Lipids of pericardial adipose tissue from wild-type Wuzhishan pigs, negative-ion LC-MS

Pericardial fat lies outside the fibrous pericardium, unlike epicardial fat, which sits directly on the heart muscle. Here it was sampled from fasted adult female wild-type Wuzhishan minipigs that served as controls for APOE/LDLR double-knockout pigs. Lipid extracts were run on a C30 reversed-phase column with negative-ion mass spectrometry.

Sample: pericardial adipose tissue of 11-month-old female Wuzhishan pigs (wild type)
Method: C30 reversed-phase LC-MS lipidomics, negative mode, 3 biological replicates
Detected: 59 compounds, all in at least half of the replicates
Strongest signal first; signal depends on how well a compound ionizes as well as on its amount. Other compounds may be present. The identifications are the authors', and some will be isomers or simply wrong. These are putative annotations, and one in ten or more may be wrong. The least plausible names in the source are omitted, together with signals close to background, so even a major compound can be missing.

| rank | name | found in |
| --- | --- | --- |
| 1 | Oleic acid | 3/3 |
| 2 | TG 18:0_18:1_18:1 | 3/3 |
| 3 | Arachidonic acid | 3/3 |
| 4 | Stearic acid | 3/3 |
| 5 | Docosapentaenoic acid | 3/3 |
| 6 | FA 20:2 | 3/3 |
| 7 | Palmitic acid | 3/3 |
| 8 | LPC 18:2 | 3/3 |
| 9 | LPE 20:4 | 3/3 |
| 10 | Cer 18:1;O2/16:0 | 3/3 |
| 11 | Gondoic acid | 3/3 |
| 12 | Adrenic acid | 3/3 |
| 13 | Cer 18:1;O2/24:0 | 3/3 |
| 14 | MG 18:0 | 3/3 |
| 15 | DG 18:1_18:1 | 3/3 |
| 16 | Cer 18:1;O2/18:0 | 3/3 |
| 17 | MG 16:0 | 3/3 |
| 18 | Cholesterol sulfate | 3/3 |
| 19 | LPE 18:1 | 3/3 |
| 20 | LPC 18:1 | 3/3 |
| 21 | LPC 16:0 | 3/3 |
| 22 | DG 16:1_18:1 | 3/3 |
| 23 | DG 18:1_18:2 | 3/3 |
| 24 | Cer 18:1;O2/22:0 | 3/3 |
| 25 | PE P-18:1/22:6 | 3/3 |
| 26 | Cer 18:1;O2/23:0 | 3/3 |
| 27 | DG 16:0_18:0 | 3/3 |
| 28 | PE P-18:0/20:5 | 3/3 |
| 29 | LPC 20:4 | 3/3 |
| 30 | Cer 18:1;O2/20:0 | 3/3 |
| 31 | DG 18:0_18:1 | 3/3 |
| 32 | CL 18:2_18:2_18:2_18:2 | 3/3 |
| 33 | Gb3 18:1;O2/16:0 | 3/3 |
| 34 | HexCer 18:1;O2/16:0 | 3/3 |
| 35 | LPI 20:4 | 3/3 |
| 36 | Palmitoleic acid | 3/3 |
| 37 | Dihomo-gamma-linolenic acid | 3/3 |
| 38 | Cer 18:0;O2/16:0 | 3/3 |
| 39 | DG 18:0_18:0 | 3/3 |
| 40 | LPE 22:4 | 3/3 |
| 41 | PE P-18:0/22:6 | 3/3 |
| 42 | LPE P-16:0 | 3/3 |
| 43 | PE P-18:0_20:4 | 3/3 |
| 44 | LPE 16:0 | 3/3 |
| 45 | LPC 20:3 | 3/3 |
| 46 | Docosahexaenoic acid | 3/3 |
| 47 | PE 16:0_22:6 | 3/3 |
| 48 | PS 18:1_22:6 | 3/3 |
| 49 | FA 24:1 | 3/3 |
| 50 | Cer 18:0;O2/22:0 | 3/3 |
| 51 | PE P-16:0/16:1 | 3/3 |
| 52 | Behenic acid | 3/3 |
| 53 | GM3 18:1;O2/16:0 | 2/3 |
| 54 | Myristic acid | 3/3 |
| 55 | LPC 22:5 | 3/3 |
| 56 | LPC 16:1 | 3/3 |
| 57 | LPE 16:1 | 3/3 |
| 58 | Palmitoylethanolamide | 3/3 |
| 59 | CAR 18:1 | 3/3 |

Oleic acid dominates, with stearic, arachidonic and docosapentaenoic acids also strong. A series of long-chain ceramides (16:0 to 24:0) and diacylglycerols is readily detected.